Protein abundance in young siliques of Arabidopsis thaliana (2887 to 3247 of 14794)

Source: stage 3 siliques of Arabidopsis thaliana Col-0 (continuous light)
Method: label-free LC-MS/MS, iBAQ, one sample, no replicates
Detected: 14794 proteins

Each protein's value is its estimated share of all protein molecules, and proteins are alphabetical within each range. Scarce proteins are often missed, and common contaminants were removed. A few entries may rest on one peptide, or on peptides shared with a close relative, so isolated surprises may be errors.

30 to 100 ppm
4CL1, 4-coumarate--CoA ligase 1
4CL3, 4-coumarate--CoA ligase 3
4CLL7, 4-coumarate--CoA ligase-like 7
AAO, L-ascorbate oxidase
AAPT2, Choline/ethanolaminephosphotransferase 2
ABA2, Xanthoxin dehydrogenase
ABCB1, ABC transporter B family member 1
ABCC14, ABC transporter C family member 14
ACA2, Calcium-transporting ATPase 2, plasma membrane-type
AGAL2, Alpha-galactosidase 2
AGD8, Probable ADP-ribosylation factor GTPase-activating protein AGD8
AGD9, Probable ADP-ribosylation factor GTPase-activating protein AGD9
AHA6, ATPase 6, plasma membrane-type
AHL10, AT-hook motif nuclear-localized protein 10
AK1, Aspartokinase 1, chloroplastic
AKHSDH2, Bifunctional aspartokinase/homoserine dehydrogenase 2, chloroplastic
AL1, PHD finger protein ALFIN-LIKE 1
AOC3, Allene oxide cyclase 3, chloroplastic
ARAC6, Rac-like GTP-binding protein ARAC6
ARGAH1, Arginase 1, mitochondrial
ASA2, Anthranilate synthase alpha subunit 2, chloroplastic
ASIL1, Trihelix transcription factor ASIL1
At1g02080, Uncharacterized protein At1g02080
At1g02150, Pentatricopeptide repeat-containing protein At1g02150
At1g03350, BSD domain-containing protein
At1g04420, Aldo/keto reducatase family protein
At1g05070, At1g05070/T7A14_6
At1g07830, Large ribosomal subunit protein uL29m
At1g09490, NAD-dependent epimerase/dehydratase domain-containing protein
At1g11820, Glucan endo-1,3-beta-glucosidase 1
At1g13730, At1g13730
At1g14710, (thale cress) hypothetical protein
At1g15200, Pinin/SDK/MemA protein domain-containing protein
At1g18270, Ketose-bisphosphate aldolase class-II family protein
AT1G19140
At1g21770, Acyl-CoA N-acyltransferases (NAT) superfamily protein
At1g22510, E3 ubiquitin-protein ligase RNF170
AT1G25260
At1g26320, Zinc-binding dehydrogenase family protein
At1g29040, 50S ribosomal protein L34
At1g30470, SIT4 phosphatase-associated family protein
At1g33680, KH domain-containing protein
At1g43690, Uncharacterized protein At1g43690
At1g47820, (thale cress) hypothetical protein
At1g48200, At1g48200
At1g48750, (thale cress) hypothetical protein
At1g51730, Ubiquitin-conjugating enzyme family protein
At1g59600, ZCW7
At1g60770, Large ribosomal subunit protein mL101 (rPPR4)
At1g64185, (thale cress) hypothetical protein
At1g65820, Glutathione S-transferase 3, mitochondrial
At1g67360, REF/SRPP-like protein At1g67360
At1g70820, phosphoglucomutase (alpha-D-glucose-1,6-bisphosphate-dependent)
At1g75040, Pathogenesis-related protein 5
At1g75510, At1g75700
At1g75560, CCHC-type domain-containing protein
At1g77540, Acetyltransferase At1g77540
At1g80030, AT1G80030 protein
At1g80270, Pentatricopeptide repeat-containing protein At1g80270, mitochondrial
At1g80930, At1g80930/F23A5_23
At2g03640, At2g03640
At2g03820, 60S ribosomal export protein NMD3
At2g03980, GDSL esterase/lipase At2g03980
At2g14378, Prolamin-like domain-containing protein
At2g14835, Expressed protein
At2g15860, DUF7798 domain-containing protein
At2g20930, AT2G20930 protein
At2g21590, Probable glucose-1-phosphate adenylyltransferase large subunit, chloroplastic
At2g25670, (thale cress) hypothetical protein
At2g25830, Probable transcriptional regulatory protein At2g25830
At2g31060, Putative GTP-binding protein
At2g31410, Coiled-coil domain-containing protein 86
At2g33255, Haloacid dehalogenase-like hydrolase domain-containing protein At2g33255
At2g34300, Probable methyltransferase PMT25
At2g34460, Uncharacterized protein At2g34460, chloroplastic
At2g35040, MGS-like domain-containing protein
At2g35450, Uncharacterized protein At2g35450
At2g37020, Translin family protein
At2g37230, Large ribosomal subunit protein mL102 (rPPR5)
At2g37990, Ribosome biogenesis regulatory protein homolog
At2g40600, Appr-1-p processing enzyme family protein
At2g40730, CTEXP
At2g42690, Phospholipase A1-IIdelta
AT2G47960
At3g01800, Ribosome-recycling factor, chloroplastic
At3g02740, Peptidase A1 domain-containing protein
At3g05070, At3g05070
At3g07170, AT3G07170 protein
At3g07300, Translation initiation factor eIF2B subunit beta
At3g16850, Pectin lyase-like superfamily protein
At3g18240, Small ribosomal subunit protein mS35 mitochondrial conserved domain-containing protein
At3g18430, Calcineurin b subunit (Protein phosphatase 2b regulatory subunit)-like protein
At3g21215, RRM domain-containing protein
At3g25400, dCTP pyrophosphatase 1
At3g27500, Cysteine/Histidine-rich C1 domain family protein
At3g28270, UPF0496 protein At3g28270
At3g29185, Uncharacterized protein At3g29185
At3g43540, Initiation factor 4F subunit (DUF1350)
At3g45190, SIT4 phosphatase-associated family protein
AT3G50590
AT3G57000
At3g59020, Importin beta-like SAD2 homolog
At3g59650, Large ribosomal subunit protein mL43
AT3G59820
At3g59845, Zinc-binding dehydrogenase family protein
At3g60810, (thale cress) hypothetical protein
At3g61260, Uncharacterized protein At3g61260
At4g01897, At4g01897
At4g02360, T14P8.17
At4g08240, At4g08240
At4g10955, GDSL esterase/lipase At4g10955
At4g11790, Uncharacterized protein AT4g11790
At4g12590, ER membrane protein complex subunit 3
At4g12980, Cytochrome b561 and DOMON domain-containing protein At4g12980
At4g13350, Uncharacterized protein AT4g13350
At4g14100, Uncharacterized protein At4g14100
At4g16180, Uncharacterized protein
At4g17085, Membrane lipoprotein
At4g26130, AT4g26130/F20B18_240
At4g26790, GDSL esterase/lipase At4g26790
At4g29360, Glucan endo-1,3-beta-glucosidase 12
At4g31810, Small ribosomal subunit protein mS47
At4g32930, Uncharacterized protein
At4g33400, Dem-like protein
At4g33640, Costars family protein At4g33640
At4g34150, At4g34150
At4g34412, At4g34412
At4g35320, (thale cress) hypothetical protein
At4g36680, Small ribosomal subunit protein mL103 (rPPR7)
At4g37660, AT4g37660/F19F18_150
At4g37820, Transmembrane protein
AT4G38810
At4g38890, tRNA-dihydrouridine(47) synthase [NAD(P)(+)]-like
At4g39970, Haloacid dehalogenase-like hydrolase domain-containing protein At4g39970
At5g02570, Histone H2B.9
AT5G03880
At5g06110, Cell division related protein-like
At5g11280, (thale cress) hypothetical protein
At5g14540, AT5G14540 protein
AT5G17440
At5g18920, CHCH domain-containing protein
At5g20660, Zn-dependent exopeptidases superfamily protein
At5g23575, Uncharacterized protein At5g23575
AT5G35430
At5g38890, At5g38890
At5g42770, (thale cress) hypothetical protein
At5g46580, Pentatricopeptide repeat-containing protein At5g46580, chloroplastic
At5g46620, (thale cress) hypothetical protein
At5g52320, CYP96A4
At5g52970, Thylakoid lumenal 15.0 kDa protein 2, chloroplastic
At5g60460, Protein transport protein Sec61 subunit beta
At5g62340, (thale cress) hypothetical protein
At5g63180, Probable pectate lyase 22
At5g63440, UPF0235 protein At5g63440
At5g66550, Maf-like protein
At5g67130, PI-PLC X domain-containing protein At5g67130
ATE1
ATG8A, Autophagy-related protein 8a
AXS1, UDP-D-apiose/UDP-D-xylose synthase 1
BAG4, BAG family molecular chaperone regulator 4
BCAT6, Branched-chain-amino-acid aminotransferase 6
BSK5, Serine/threonine-protein kinase BSK5
BSL2, Serine/threonine-protein phosphatase BSL2
BUB3.1, Mitotic checkpoint protein BUB3.1
CAD1, Probable cinnamyl alcohol dehydrogenase 1
CALS9, Callose synthase 9
CASP, Protein CASP
CBSCBS2, SNF1-related protein kinase regulatory subunit gamma-1-like
CCR4-1, Carbon catabolite repressor protein 4 homolog 1
CGR3, Probable pectin methylesterase CGR3
CHL, Chloroplastic lipocalin
CIA1, Protein CIA1
CJD1, Protein CHLOROPLAST J-LIKE DOMAIN 1, chloroplastic
CML14, Probable calcium-binding protein CML14
CPK5, Calcium-dependent protein kinase 5
CSN6A, COP9 signalosome complex subunit 6a
CWINV3, Beta-fructofuranosidase, insoluble isoenzyme CWINV3
CXE8, Probable carboxylesterase 8
CYP21-1, Peptidyl-prolyl cis-trans isomerase CYP21-1
CYP37, Peptidyl-prolyl cis-trans isomerase CYP37, chloroplastic
CYP74A, Allene oxide synthase, chloroplastic
CYP97C1, Carotene epsilon-monooxygenase, chloroplastic
DAPB2, 4-hydroxy-tetrahydrodipicolinate reductase 2, chloroplastic
DEGP9, Protease Do-like 9
ECHIA, Probable enoyl-CoA hydratase 1, peroxisomal
ECT4, YTH domain-containing protein ECT4
EFTS, Elongation factor Ts, mitochondrial
emb1303
EMB2247, Valine--tRNA ligase, chloroplastic/mitochondrial 2
EMB2761, Threonine--tRNA ligase, chloroplastic/mitochondrial 2
EMB2768, Tyrosine--tRNA ligase, chloroplastic/mitochondrial
ETFB, Electron transfer flavoprotein subunit beta, mitochondrial
FAD3, Acyl-lipid omega-3 desaturase (cytochrome b5), endoplasmic reticulum
FAH2, Dihydroceramide fatty acyl 2-hydroxylase FAH2
FAP3, Fatty-acid-binding protein 3, chloroplastic
FER, Receptor-like protein kinase FERONIA
FIS1A, Mitochondrial fission 1 protein A
FKBP13, Peptidyl-prolyl cis-trans isomerase FKBP13, chloroplastic
FKBP17-2, Peptidyl-prolyl cis-trans isomerase FKBP17-2, chloroplastic
FLA15, Fasciclin-like arabinogalactan protein 15
GAMMA-ADR, AP-1 complex subunit gamma-1
GAUT13, Probable galacturonosyltransferase 13
GAUT9, Probable galacturonosyltransferase 9
GB210, Nuclear pore complex protein GP210
GBF1, G-box-binding factor 1
GER2, Putative GDP-L-fucose synthase 2
GID8, Protein GID8 homolog
GLOX1, Aldehyde oxidase GLOX1
GLYR2, Glyoxylate/succinic semialdehyde reductase 2, chloroplastic
GPT1, Glucose-6-phosphate/phosphate translocator 1, chloroplastic
GRXC5, Glutaredoxin-C5, chloroplastic
GRXS14, Monothiol glutaredoxin-S14, chloroplastic
GSTL2, Glutathione S-transferase L2, chloroplastic
HDA19, Histone deacetylase 19
HHL1, Protein HHL1, chloroplastic
HISN6A
HOS15, WD40 repeat-containing protein HOS15
HSP70-16, Heat shock 70 kDa protein 16
HSP90-3, Heat shock protein 90-3
ICR2, Interactor of constitutive active ROPs 2, chloroplastic
ICR3, Interactor of constitutive active ROPs 3
IDH2, Isocitrate dehydrogenase [NAD] regulatory subunit 2, mitochondrial
IDH6, Isocitrate dehydrogenase [NAD] catalytic subunit 6, mitochondrial
ISPE, 4-diphosphocytidyl-2-C-methyl-D-erythritol kinase, chloroplastic
KAI2, Probable esterase KAI2
KCS19, 3-ketoacyl-CoA synthase 19
KIN13B, Kinesin-like protein KIN-13B
LCB1, Long chain base biosynthesis protein 1
LIP5, Protein HOMOLOG OF MAMMALIAN LYST-INTERACTING PROTEIN 5
LOX6, Lipoxygenase 6, chloroplastic
LPA2, Protein LPA2
LPA3, Protein LPA3
LSM5, Sm-like protein LSM5
LTPG3, Non-specific lipid transfer protein GPI-anchored 3
MCM3, DNA replication licensing factor MCM3
MCM4, DNA replication licensing factor MCM4
MCM6, DNA replication licensing factor MCM6
MFDX2, Adrenodoxin-like protein 2, mitochondrial
MKK2, Mitogen-activated protein kinase kinase 2
MPK3, Mitogen-activated protein kinase 3
MPK4, Mitogen-activated protein kinase 4
MRF1, MA3 DOMAIN-CONTAINING TRANSLATION REGULATORY FACTOR 1
MRS2-11, Magnesium transporter MRS2-11, chloroplastic
NADP-ME1, NADP-dependent malic enzyme 1
NRPB1, DNA-directed RNA polymerase II subunit RPB1
NRPB8A, DNA-directed RNA polymerases II and V subunit 8A
NRPB9A, DNA-directed RNA polymerases II, IV and V subunit 9A
NTF2, Nuclear transport factor 2
NUDT7, Nudix hydrolase 7
OEP80, Outer envelope protein 80, chloroplastic
OMR1, Threonine dehydratase biosynthetic, chloroplastic
OS9, Protein OS-9 homolog
OVA2, Isoleucine--tRNA ligase, chloroplastic/mitochondrial
P4H2, Prolyl 4-hydroxylase 2
P4H9, Probable prolyl 4-hydroxylase 9
PANK2, Pantothenate kinase 2
PAO5, Probable polyamine oxidase 5
PAS1, Peptidyl-prolyl cis-trans isomerase PASTICCINO1
PDIL5-3, Protein disulfide-isomerase 5-3
PDR2, Probable manganese-transporting ATPase PDR2
PDX2, Probable pyridoxal 5'-phosphate synthase subunit PDX2
PECT1, Ethanolamine-phosphate cytidylyltransferase
PER53, Peroxidase 53
PEX7, Peroxisome biogenesis protein 7
PFD3, Prefoldin subunit 3
PGR5, Protein PROTON GRADIENT REGULATION 5, chloroplastic
PHB2, Prohibitin-2, mitochondrial
PIMT1, Protein-L-isoaspartate O-methyltransferase 1
PLT5, Polyol transporter 5
PME5, Pectinesterase 5
PME51, Probable pectinesterase/pectinesterase inhibitor 51
PPA3, Soluble inorganic pyrophosphatase 3
PPC3-1.2, Probable protein phosphatase 2C 20
PPC4-2, Probable protein phosphatase 2C 21
PPD5, PsbP domain-containing protein 5, chloroplastic
PRDA1, Protein PEP-RELATED DEVELOPMENT ARRESTED 1, chloroplastic
PSAE2, Photosystem I reaction center subunit IV B, chloroplastic
PSD3, Phosphatidylserine decarboxylase proenzyme 3
PURA1, Transcription factor Pur-alpha 1
PVA22, Vesicle-associated protein 2-2
PYL1, Abscisic acid receptor PYL1
PYM, Partner of Y14 and mago
RABE1A, Ras-related protein RABE1a
RABG3C, Ras-related protein RABG3c
RAD23B, Ubiquitin receptor RAD23b
RAD52-1, DNA repair RAD52-like protein 1, mitochondrial
RAF1.2, Rubisco accumulation factor 1.2, chloroplastic
RBP47C, Polyadenylate-binding protein RBP47C
RD19C, Probable cysteine protease RD19C
RER3, Protein RETICULATA-RELATED 3, chloroplastic
RFC2, Replication factor C subunit 2
RFNR2, Ferredoxin--NADP reductase, root isozyme 2, chloroplastic
RGTA1, Geranylgeranyl transferase type-2 subunit alpha 1
RH20, DEAD-box ATP-dependent RNA helicase 20
RH5, DEAD-box ATP-dependent RNA helicase 5
RHON1, Rho-N domain-containing protein 1, chloroplastic
RNS2, Ribonuclease 2
RPL10A, Large ribosomal subunit protein uL16z
RPL21M, Large ribosomal subunit protein bL21m
RPN9A, 26S proteasome non-ATPase regulatory subunit 13 homolog A
RPS16-2, Small ribosomal subunit protein bS16m/bS16c
RPS26A, Small ribosomal subunit protein eS26y
RPS5B, Small ribosomal subunit protein uS7y
RTNLB5, Reticulon-like protein B5
S-ACP-DES5, Stearoyl-[acyl-carrier-protein] 9-desaturase 5, chloroplastic
SAD2, Importin beta-like SAD2
SAE1B-2
SBT1.5, Subtilisin-like protease SBT1.5
SEC15B, Exocyst complex component SEC15B
SEC8, Exocyst complex component SEC8
SECA1, Protein translocase subunit SECA1, chloroplastic
SH3P2, SH3 domain-containing protein 2
SKS1, Monocopper oxidase-like protein SKS1
sks17
SMC1, Structural maintenance of chromosomes protein 1
SMC3, Structural maintenance of chromosomes protein 3
SMD3A, Small nuclear ribonucleoprotein SmD3a
SOT18, Cytosolic sulfotransferase 18
SR45, Serine/arginine-rich splicing factor SR45
STKL1, Transcription factor STKL1
STR16, Thiosulfate sulfurtransferase 16, chloroplastic
SUC1, Sucrose transport protein SUC1
SUR1, S-alkyl-thiohydroximate lyase SUR1
TAP46, PP2A regulatory subunit TAP46
TATA, Sec-independent protein translocase protein TATA, chloroplastic
TDX, TPR repeat-containing thioredoxin TDX
TFIIS, Transcription elongation factor TFIIS
TIM50, Mitochondrial import inner membrane translocase subunit TIM50
TIP41L, TIP41-like protein
TKL-2, Transketolase-2, chloroplastic
TMN2, Transmembrane 9 superfamily member 2
TOL9, TOM1-like protein 9
TOM20-3, Mitochondrial import receptor subunit TOM20-3
TOPP1, Serine/threonine-protein phosphatase PP1 isozyme 1
TPR4, Topless-related protein 4
TPR4
TRM112B, Multifunctional methyltransferase subunit TRM112 homolog B
TRM9, tRNA (carboxymethyluridine(34)-5-O)-methyltransferase
TRPA1, Tryptophan synthase alpha chain
TTG1, Protein TRANSPARENT TESTA GLABRA 1
U1A, U1 small nuclear ribonucleoprotein A
U2AF35B, Splicing factor U2af small subunit B
UBC28, Ubiquitin-conjugating enzyme E2 28
UBC4, Ubiquitin-conjugating enzyme E2 4
UBC7, Ubiquitin-conjugating enzyme E2 7
UBP1A, Oligouridylate-binding protein 1A
UFD1
UGLYAH, (S)-ureidoglycine aminohydrolase
UGT79B2, UDP-glycosyltransferase 79B2
UGT89B1, Flavonol 3-O-glucosyltransferase UGT89B1
UKL2, Uridine/cytidine kinase UKL1, chloroplastic
UPL2, E3 ubiquitin-protein ligase UPL2
VHA-a2, V-type proton ATPase subunit a2
VPS33, Vacuolar protein-sorting-associated protein 33 homolog
VPS53, Vacuolar protein sorting-associated protein 53 A
VTE1, Tocopherol cyclase, chloroplastic
WDR5A, COMPASS-like H3K4 histone methylase component WDR5A
WLIM2B, LIM domain-containing protein WLIM2b
WSD2, Wax ester synthase/diacylglycerol acyltransferase 2
XTH24, Xyloglucan endotransglucosylase/hydrolase protein 24
ZEP, Zeaxanthin epoxidase, chloroplastic